Sulforaphane

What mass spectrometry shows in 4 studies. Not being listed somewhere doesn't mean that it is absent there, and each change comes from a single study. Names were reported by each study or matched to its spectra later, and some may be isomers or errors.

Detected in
leaf (Arabidopsis thaliana) [1 study]
leaf (Arabidopsis thaliana with Botrytis cinerea) [1 study]
fermented vegetable (microbial community with Brassica napus with Allium chrysanthum) [1 study]

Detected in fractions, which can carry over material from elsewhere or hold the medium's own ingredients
leaf, nanovesicles (Eruca vesicaria subsp. sativa) [1 study]

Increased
med18 mutant vs wild type [leaves of Arabidopsis thaliana Col-0 plants at bolting]: 2-fold (n=5)

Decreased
fermentation day 5 vs day 0 [Huang Suan fermented vegetable made from young rapeseed pods and Allium chrysanthum]: 11-fold (n=3)
fermentation day 15 vs day 0 [Huang Suan fermented vegetable made from young rapeseed pods and Allium chrysanthum]: 10-fold (n=3)
fermentation day 20 vs day 0 [Huang Suan fermented vegetable made from young rapeseed pods and Allium chrysanthum]: 9.2-fold (n=3)